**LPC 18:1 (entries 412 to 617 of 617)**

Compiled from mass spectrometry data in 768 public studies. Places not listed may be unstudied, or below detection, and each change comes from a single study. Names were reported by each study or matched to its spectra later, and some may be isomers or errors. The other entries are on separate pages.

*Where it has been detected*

  feces (Rhinolophus ferrumequinum) — 1 study
  callus (Rhododendron bailiense) — 1 study
  bark (Salix integra) — 1 study
  bark (Salix miyabeana) — 1 study
  bark (Salix × jiangsuensis) — 1 study
  intestinal contents (Salmo salar) — 1 study
  cultured cells (Schizosaccharomyces pombe) — 1 study
  intestine (Seriola dumerili) — 1 study
  liver (Silurus meridionalis) — 1 study
  intestinal contents (Siniperca chuatsi) — 1 study
  fruit (Solanum lycopersicum) — 1 study
  leaf (Solanum lycopersicum) — 1 study
  shoot (Solanum tuberosum) — 1 study
  leaf (Solanum tuberosum with Phytophthora infestans) — 1 study
  seed (Sorghum bicolor) — 1 study
  root (Sorghum bicolor) — 1 study
  oocytes (Sus scrofa) — 1 study
  cecal content (Sus scrofa) — 1 study
  backfat (Sus scrofa) — 1 study
  jejunum (Sus scrofa) — 1 study
  abdominal subcutaneous adipose tissue (Sus scrofa) — 1 study
  perivascular adipose tissue (Sus scrofa) — 1 study
  bone marrow adipose tissue (Sus scrofa) — 1 study
  mesenteric adipose tissue (Sus scrofa) — 1 study
  epicardial adipose tissue (Sus scrofa) — 1 study
  omental adipose tissue (Sus scrofa) — 1 study
  subcutaneous adipose tissue (Sus scrofa) — 1 study
  intermuscular adipose tissue (Sus scrofa) — 1 study
  mammary adipose tissue (Sus scrofa) — 1 study
  pericardial adipose tissue (Sus scrofa) — 1 study
  perirenal adipose tissue (Sus scrofa) — 1 study
  retroperitoneal adipose tissue (Sus scrofa) — 1 study
  spleen-associated adipose tissue (Sus scrofa) — 1 study
  placenta (Sus scrofa) — 1 study
  longissimus dorsi muscle (Sus scrofa) — 1 study
  heart (Sus scrofa) — 1 study
  milk (Sus scrofa) — 1 study
  liver (Sus scrofa) — 1 study
  ileum (Sus scrofa) — 1 study
  pupa (Telenomus remus) — 1 study
  larva (Tenebrio molitor) — 1 study
  feces (Trachemys scripta elegans) — 1 study
  fruiting body (Tremella fuciformis) — 1 study
  anther (Triticum aestivum) — 1 study
  anther (Triticum aestivum with Fusarium graminearum) — 1 study
  leaf (Triticum aestivum) — 1 study
  blubber (Tursiops truncatus) — 1 study
  flower (Vitex negundo) — 1 study
  stem (Vitex negundo) — 1 study
  leaf (Vitex negundo) — 1 study
  cane (Vitis vinifera) — 1 study
  leaf (Vitis vinifera) — 1 study
  berry (Vitis vinifera) — 1 study
  soil (microbial community) — 1 study
  fermented mung bean sour liquid (microbial community with Vigna radiata) — 1 study
  pasture forage (microbial community) — 1 study
  rhizosphere soil (microbial community with Zea mays) — 1 study
  rhizosphere soil (microbial community with Carthamus tinctorius) — 1 study
  compost (microbial community with Agaricus bisporus) — 1 study
  rhizosphere (microbial community with Nicotiana tabacum) — 1 study
  fermented vegetable (microbial community with Brassica napus with Allium chrysanthum) — 1 study
  supragingival dental plaque (microbial community with Homo sapiens) — 1 study
  stinky tofu brine (microbial community with Glycine max) — 1 study
  hindgut (microbial community with Bombus terrestris) — 1 study

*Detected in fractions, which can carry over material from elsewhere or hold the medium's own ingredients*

  cultured cells, culture medium (Acinetobacter lwoffii) — 1 study
  root apoplastic fluid, culture medium (Brassica rapa with Pseudomonas sp.) — 1 study
  root exudates (Brassica rapa) — 1 study
  flight muscle, mitochondria (Drosophila melanogaster) — 1 study
  root, root exudates (Glycine max) — 1 study
  fruit, extracellular vesicles (Hippophae rhamnoides) — 1 study
  Huh7 cells, Golgi apparatus (Homo sapiens) — 1 study
  PANC-1 cells, culture medium (Homo sapiens) — 1 study
  Ect1/E6E7 cells, culture medium (Homo sapiens) — 1 study
  Ect1/E6E7 cells, culture medium (Homo sapiens with Acinetobacter lwoffii) — 1 study
  urine, extracellular vesicles (Homo sapiens) — 1 study
  glioblastoma stem cells, culture medium (Homo sapiens with Rattus norvegicus) — 1 study
  adipocytes, culture medium (Homo sapiens) — 1 study
  gastric cancer organoids, culture medium (Homo sapiens) — 1 study
  U251 cells, Golgi apparatus (Homo sapiens) — 1 study
  U251 cells, endoplasmic reticulum (Homo sapiens) — 1 study
  brain, Golgi apparatus (Homo sapiens) — 1 study
  bone marrow, blood plasma (Macaca mulatta with Plasmodium knowlesi) — 1 study
  BV-2 cells, culture medium (Mus musculus) — 1 study
  brain, synaptic junctions (Mus musculus) — 1 study
  hepatocytes, lipid droplets (Mus musculus) — 1 study
  root, root exudate (Prunus persica) — 1 study
  brain organoids, culture medium (Rattus norvegicus) — 1 study
  brain, crude synaptosomal fraction (Rattus norvegicus) — 1 study
  brain, synaptosomes (Rattus norvegicus) — 1 study
  brain, synaptic junctions (Rattus norvegicus) — 1 study
  cultured cells, culture medium (Trypanosoma congolense) — 1 study
  culture medium (Trypanosoma congolense) — 1 study

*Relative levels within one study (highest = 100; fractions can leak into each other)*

  Capsicum annuum: seed 100, pericarp 4, placenta 3, fruit stalk 2, down to calyx 2
  Vitex negundo: leaf 100, stem 31, flower 23
  Camellia lanceoleosa: seed kernel 100, seed coat 44, root 27, stem 23, down to flower 4

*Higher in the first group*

  abdominal aorta of New Zealand white rabbits | balloon-injury atherosclerosis vs sham operation | 3.6-fold (n=6)
  blood plasma of adult humans | steroid-induced ONFH stage I/II vs healthy controls | 3.5-fold (n=10)
  blood plasma of adult humans | steroid-induced ONFH stage III/IV vs healthy controls | 1.8-fold (n=19)
  blood plasma of adult humans | traumatic ONFH stage I/II vs healthy controls | 2-fold (n=13)
  blood plasma of adult humans | traumatic ONFH stage III/IV vs healthy controls | 2.1-fold (n=32)
  blood plasma of hospitalized adult patients | community-acquired pneumonia vs non-pneumonia controls | 2.8-fold (n=97)
  EDTA blood plasma of adults | 6-month convalescence vs acute COVID-19 | 1.6-fold (n=117)
  blood serum of male C57BL/6 mice | high-fat diet (NAFLD) vs standard chow, 12 weeks | 1.6-fold (n=9)
  blood serum of Sprague Dawley rats | doxorubicin-induced heart failure vs healthy control | 3.6-fold (n=8)
  bulbils of field-grown Tiegun yam (Dioscorea polystachya) | expansion stage (115 days) vs initiation stage (70 days) | 7.8-fold (n=6)
  seedling-derived callus of Rhododendron bailiense | light (14 h light/10 h dark, 40 days) vs continuous darkness | 1.8-fold (n=6)
  colorectal tumours of AOM/DSS-treated female C57BL/6J mice | Peptostreptococcus stomatis vs no bacterial intervention | 1.8-fold (n=3)
  colorectal tumours of AOM/DSS-treated female C57BL/6J mice | Faecalibacterium prausnitzii plus Peptostreptococcus stomatis vs no bacterial intervention | 1.8-fold (n=3)
  embryos of developing Juglans mandshurica fruit | 50 vs 30 days after pollination | 4.1-fold (n=3)
  SV40 large T-immortalized mouse embryonic fibroblasts | TOFA (8 h) vs DMSO | 3.3-fold (n=3)
  SV40 large T-immortalized mouse embryonic fibroblasts | TOFA plus erastin vs erastin alone (8 h) | 2.3-fold (n=3)
  feces of male C57BL/6 mice | doxorubicin (5 mg/kg weekly, 5 weeks) vs saline | 2.8-fold (n=8)
  feces of mice | antibiotic treatment vs none, both PRV-infected (2 dpi) | 3.1-fold (n=4)
  feces of pet cats | alimentary small cell lymphoma vs healthy | 4-fold (n=11)
  feces of female C57BL/6J mice | antibiotic treatment vs untreated | 3.5-fold (n=8)
  mung bean sour liquid, a traditionally fermented food | 12 h vs 1 h of fermentation | 1.5-fold (n=6)
  groats of field-grown oat (Avena sativa) cultivars Balado, Gerald, Mascani and Tardis | 250 vs 0 kg N/ha applied nitrogen, ADAS Rosemaund 2014 | 2.2-fold (n=8)
  groats of field-grown oat (Avena sativa) cultivars Balado, Gerald, Mascani and Tardis | 280 vs 0 kg N/ha applied nitrogen, ADAS Rosemaund 2015 | 2-fold (n=11)
  groats of field-grown oat (Avena sativa) cultivars Balado, Gerald, Mascani and Tardis | 200 vs 0 kg N/ha applied nitrogen, Lydbury North 2014 | 4.8-fold (n=12)
  haemolymph of adult Bombus terrestris worker bees | Lactobacillus apis supplementation (9 days) vs unsupplemented | 2.9-fold (n=6)
  mature loquat (Eriobotrya japonica) honey made by honey bees vs floral nectar of loquat (Eriobotrya japonica) | loquat honey vs loquat nectar | quantified only in loquat honey (n=3)
  leaves of Zea mays B73 seedlings | 48 h re-watering vs 96 h PEG-6000 osmotic stress | 5.3-fold (n=3)
  infiltrated local rosette leaves of 4-5-week-old Arabidopsis thaliana Col-0 plants | avirulent Psm avrRpm1 vs mock infiltration (48 h), local leaves | 5.9-fold (n=6)
  infiltrated local rosette leaves of 4-5-week-old Arabidopsis thaliana Col-0 plants | virulent Psm ES4326 vs mock infiltration (48 h), local leaves | 4.5-fold (n=6)
  leaves of field-grown Vitis vinifera 'Malvasia Fina' vines | esca scorched leaves vs healthy vines | 1.7-fold (n=6)
  leaves of field-grown Vitis vinifera 'Malvasia Fina' vines | esca scorched vs chlorotic leaves | 1.6-fold (n=6)
  leaves of potato (Solanum tuberosum) plantlets | P. infestans 96 hpi vs before inoculation, susceptible cultivar Favorita | 1.9-fold (n=6)
  leaves of 5-week-old Arabidopsis thaliana plants (Col-0 background) | P. syringae DC3000 vs mock (72 h), wild type Col-0 | 2.9-fold (n=4)
  leaves of 5-week-old Arabidopsis thaliana plants (Col-0 background) | P. syringae DC3000 vs mock (24 h), med16 mutant | 2.9-fold (n=4)
  leaves of 5-week-old Arabidopsis thaliana plants (Col-0 background) | P. syringae DC3000 vs mock (72 h), med16 mutant | 7.8-fold (n=4)
  leaves of 5-week-old Arabidopsis thaliana plants (Col-0 background) | P. syringae DC3000 vs mock (24 h), med18 mutant | 1.6-fold (n=4); this study has 8 more such comparisons
  megakaryocytes from bone marrow of C57BL/6J mice | day 7 thrombopoietin culture vs freshly isolated day 0 | 5.2-fold (n=3)
  cultured Leishmania donovani promastigotes (stationary phase) cloned from clinical isolates | ISC1 strains vs Core Group strains | 1.9-fold (n=4)
  dorsolateral prostate lobes of 24-week-old FVB mice | Hi-MYC vs wild type, both on control diet | 8.5-fold (n=6)
  dorsolateral prostate lobes of 24-week-old FVB mice | Hi-MYC vs wild type, both on high-fat diet | 15-fold (n=6)
  mouse RAW 264.7 macrophage cells | DMXAA (16 h) vs unstimulated | 1.7-fold (n=3)
  rhizosphere soil of flowering safflower (Carthamus tinctorius) in field plots in Yunnan | tobacco–safflower rotation at Longpan vs soybean–safflower rotation at Chenghai | 2.4-fold (n=6)
  rhizosphere soil of flowering safflower (Carthamus tinctorius) in field plots in Yunnan | apple orchard intercropping at Lijiang vs soybean–safflower rotation at Chenghai | 6.5-fold (n=6)
  roots of alfalfa (Medicago sativa) seedlings | 7 d drought vs well watered, cultivar Ganon 3 | 4.7-fold (n=6)
  developing grains of field-grown Oryza sativa | 14 vs 10 days after flowering, cultivar 9311 | 1.6-fold (n=4)
  mature grains of Amaranthus cruentus | cultivar Hopi Red Dye vs Golden Giant | 1.8-fold (n=3)
  shoots of 14-day-old Arabidopsis thaliana seedlings grown in vitro | 100 ng/ml tunicamycin vs 0.01% DMSO mock, ire1a ire1b double mutant | 2.3-fold (n=6)
  surface soil (0-10 cm) from a karst area in southern China | primary forest vs secondary forest soil | 1.8-fold (n=9)
  surface soil (0-10 cm) from a karst area in southern China | primary forest vs grassland soil | 2.1-fold (n=9)
  tubers of 'Tiegun' yam (Dioscorea polystachya) | 120 vs 90 days after planting | 2.7-fold (n=6)
  tubers of 'Tiegun' yam (Dioscorea polystachya) | 150 vs 90 days after planting | 4.7-fold (n=6)
  tubers of 'Tiegun' yam (Dioscorea polystachya) | 180 vs 90 days after planting | 8.8-fold (n=6)

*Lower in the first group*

  cisplatin-resistant human A2780/DDP ovarian cancer cells | cisplatin (10 µM, 24 h) vs control | 3.2-fold (n=3)
  human A549 lung carcinoma cells | Newcastle disease virus infection (MOI 3, 24 h) vs mock | 1.6-fold (n=5)
  human A549 lung adenocarcinoma cells | influenza A H1N1 (WSN) infection vs mock | 2.8-fold (n=6)
  anthers of wheat (Triticum aestivum) | Zadoks stage 65 vs stage 60 | 1.7-fold (n=6)
  anthers of Triticum aestivum plants at flowering | Fusarium graminearum co-culture 24 h vs 0 h | 6.6-fold (n=3)
  human blood plasma | FH-deficient RCC vs no-tumor controls | 2-fold (n=10)
  blood plasma of multiparous Holstein dairy cows | day of calving vs 21 days prepartum | 2.1-fold (n=22)
  blood plasma of rhesus macaques (Macaca mulatta) infected with Plasmodium knowlesi sporozoites | necropsy vs time point 1 of Plasmodium knowlesi infection | 5-fold (n=4)
  serum of Sprague-Dawley rats | forced-swimming fatigue vs normal control | 2-fold (n=3)
  blood serum of Sprague Dawley rats | high-dose shengxian decoction vs untreated, both with doxorubicin-induced heart failure | 2.7-fold (n=8)
  blood serum of men with prostate cancer | castration-resistant vs hormone-sensitive prostate cancer | 1.6-fold (n=6)
  blood serum of 87-week-old female C57BL/6J mice | calorie restriction (fasted overnight) vs ad libitum feeding (not fasted) | 1.6-fold (n=8)
  cultured bloodstream-form Trypanosoma brucei Lister 427 cells | acoziborole-resistant (drug withdrawn 48 h) vs wild type, both without drug | 1.8-fold (n=4)
  bulbils of field-grown Tiegun yam (Dioscorea polystachya) | maturation stage (about 175-180 days) vs expansion stage (115 days) | 1.7-fold (n=6)
  human corneal epithelial cells | blue-light exposure vs control | 1.8-fold (n=6)
  brain heart infusion broth culture medium of Fusobacterium mortiferum ATCC 25557 | broth after Fusobacterium mortiferum growth vs uninoculated broth | 3.5-fold (n=4)
  Candida glabrata cells incubated in DMEM | ACAA1 deletion vs wild type, both 3 h in DMEM | 1.9-fold (n=6)
  feces of male C57BL/6N mice | 1% mucin in drinking water (1 month) vs normal water | 1.6-fold (n=5)
  feces of mice | fecal microbiota transplantation vs none after antibiotics, both PRV-infected (2 dpi) | 2.7-fold (n=4)
  feces of Gansu red deer (Cervus elaphus kansuensis) | wild vs captive red deer | 6.6-fold (n=6)
  Huang Suan fermented vegetable made from young rapeseed pods and Allium chrysanthum | fermentation day 5 vs day 0 | 2.6-fold (n=3)
  Huang Suan fermented vegetable made from young rapeseed pods and Allium chrysanthum | fermentation day 20 vs day 0 | 2.3-fold (n=3)
  Huang Suan fermented vegetable made from young rapeseed pods and Allium chrysanthum | fermentation day 10 vs day 0 | 2-fold (n=3)
  Huang Suan fermented vegetable made from young rapeseed pods and Allium chrysanthum | fermentation day 15 vs day 0 | 1.7-fold (n=3)
  fruit of cultivated strawberry (Fragaria x ananassa 'Benihoppe') | white vs full red stage, FaCMT3 mutant fruit | 4.3-fold (n=6)
  heart of mice | Taz knockout vs wild type, both on control chow | 2.5-fold (n=6)
  hearts of 15-week-old male FVB mice | ERRα knockout vs wild type | 1.7-fold (n=8)
  hearts of 15-week-old male FVB mice | ErbB2 knock-in plus ERRα knockout vs wild type | 1.9-fold (n=8)
  hearts of 15-week-old male FVB mice | ErbB2 knock-in plus ERRα knockout vs ErbB2 knock-in alone | 1.7-fold (n=8)
  hemolymph plasma of Pacific white shrimp (Litopenaeus vannamei) | Vibrio parahaemolyticus challenge vs saline, both with control dsRNA | 1.9-fold (n=6)
  Ixodes scapularis ISE6 embryonic cells | Borrelia burgdorferi infection (1 h) vs uninfected | 1.9-fold (n=4)
  surgically resected human kidney tissue from clear cell renal cell carcinoma patients | ccRCC tumour vs adjacent normal kidney | 2.8-fold (n=11)
  leaves of Zea mays B73 seedlings | PEG-6000 osmotic stress (96 h) vs before treatment | 3.2-fold (n=3)
  leaves of 2-month-old greenhouse-grown Amaranthus cruentus plants | cultivar Hopi Red Dye vs Golden Giant | 2.4-fold (n=3)
  liver of male ICR mice | tetracycline vs saline | 2.2-fold (n=7)
  liver of mice | methionine-choline deficient diet vs control diet | 3.3-fold (n=6)
  megakaryocytes from bone marrow of C57BL/6J mice | FSG67 vs DMSO vehicle, both 7 days with thrombopoietin | 2.1-fold (n=3)
  pancreatic tissue from patients with pancreatic ductal adenocarcinoma | PDAC tumor vs non-tumor pancreatic tissue | 1.9-fold (n=33)
  roots of field-grown Medicago sativa (alfalfa) on saline-alkali soil | October (5 °C soil, cold acclimation) vs September (20 °C soil), cv. Blue Moon | 2.7-fold (n=4)
  roots of field-grown Medicago sativa (alfalfa) on saline-alkali soil | October (5 °C soil, cold acclimation) vs September (20 °C soil), cv. Zhaodong | 1.6-fold (n=4)
  roots of field-grown Medicago sativa (alfalfa) on saline-alkali soil | cv. Zhaodong vs cv. Blue Moon, September (20 °C soil) | 1.7-fold (n=4)
  roots of Nicotiana tabacum plants grown in rhizoboxes | chemical plus bio-organic fertilizer vs chemical fertilizer alone | 3.1-fold (n=3)
  roots of Nicotiana tabacum plants grown in rhizoboxes | chemical plus organic fertilizer vs chemical fertilizer alone | 1.9-fold (n=3)
  roots of Paeonia lactiflora (white peony) plants | fourth vs first sampling (60 days later), monocropping | 2.8-fold (n=3)
  roots of Paeonia lactiflora (white peony) plants | fourth vs first sampling (60 days later), tea intercropping | 1.6-fold (n=3)
  roots of alfalfa (Medicago sativa) seedlings | 5 d rewatering after drought vs drought, cultivar Ganon 3 | 5.5-fold (n=6)
  developing grains of Sorghum bicolor 32 days after flowering | glutinous cultivar GJH1 vs non-glutinous cultivar BTx623 | 3.6-fold (n=3)
  seeds of Glycine max at late maturity (100 days) | low-protein high-oil substitution line vs Suinong14 | 2.1-fold (n=6)
  Changsha stinky tofu fermentation brine | 15 days vs 0 days of fermentation | 9.3-fold (n=6)
  Changsha stinky tofu fermentation brine | 30 days vs 0 days of fermentation | 7.4-fold (n=6)
  Changsha stinky tofu fermentation brine | 45 days vs 0 days of fermentation | 7.3-fold (n=6)
  Changsha stinky tofu fermentation brine | 60 days vs 0 days of fermentation | 3.6-fold (n=6)

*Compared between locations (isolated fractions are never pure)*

  Capsicum annuum | calyx vs pericarp | 2-fold lower (n=3)
  Vitex negundo | flower vs leaf | 4.3-fold lower (n=3)
  Camellia lanceoleosa | root vs leaf | 4.3-fold higher (n=3)
  Capsicum annuum | seed vs pericarp | 30-fold higher (n=3)
  Vitex negundo | stem vs leaf | 3-fold lower (n=3)
  Camellia lanceoleosa | stem vs leaf | 3.7-fold higher (n=3)
  Homo sapiens U251 cells | endoplasmic reticulum vs Golgi apparatus, IDH1 wild-type cells | 2.6-fold higher (n=3)